MLCL 54:3

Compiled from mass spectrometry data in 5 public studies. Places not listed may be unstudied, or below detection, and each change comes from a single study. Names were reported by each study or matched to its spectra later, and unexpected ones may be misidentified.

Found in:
- heart left ventricle (Homo sapiens); 1 study
- skin fibroblasts (Homo sapiens); 1 study
- gastrocnemius muscle (Mus musculus); 1 study
- heart (Mus musculus); 1 study
- brown adipose tissue (Mus musculus); 1 study
- RAW264.7 cells (Mus musculus); 1 study

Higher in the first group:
- heart of mice; Taz knockout vs wild type, both on control chow: 77x (n=6)
- human skin fibroblasts; Barth syndrome (tafazzin-deficient) vs control fibroblasts: 27x (n=3)